# Annotated metabolites in Nicotiana tabacum suspension cells treated with azelaic or hexanoic acid

Cultured tobacco (Nicotiana tabacum cv. Samsun) cells were left untreated or exposed to azelaic acid or hexanoic acid, two carboxylic acids that prime plant defences. Priming puts cells in a state in which they respond faster and more strongly to a later pathogen attack. Methanol extracts of cells harvested up to 24 h after treatment were profiled by UHPLC-qTOF-MS in negative ionization mode. The compounds listed are the treatment-associated features that were picked out by multivariate modelling and then putatively annotated from their fragmentation patterns.

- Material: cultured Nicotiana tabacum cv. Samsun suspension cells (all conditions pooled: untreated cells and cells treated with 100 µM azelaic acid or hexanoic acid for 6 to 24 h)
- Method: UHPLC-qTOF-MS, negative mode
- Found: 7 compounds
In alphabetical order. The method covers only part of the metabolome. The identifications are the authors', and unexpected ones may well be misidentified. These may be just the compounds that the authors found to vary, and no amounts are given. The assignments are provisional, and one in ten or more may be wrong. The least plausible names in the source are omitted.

- Azelaic acid glycoside
- Caffeoylputrescine glycoside
- cis-5-Caffeoylquinic acid
- Feruloyl glycoside
- Feruloyl-3-methoxytyramine conjugate
- Feruloyl-3-methoxytyramine glycoside
- N-Feruloyl-3-methoxytyramine

Six of the seven names are hydroxycinnamic acid derivatives, with caffeoyl or feruloyl groups joined to quinic acid, putrescine, 3-methoxytyramine or a sugar. These are products of the phenylpropanoid pathway, which is tied to defence in Solanaceae. Azelaic acid glycoside can arise from glycosylation of the supplied azelaic acid, and all identities are putative and were not confirmed with standards.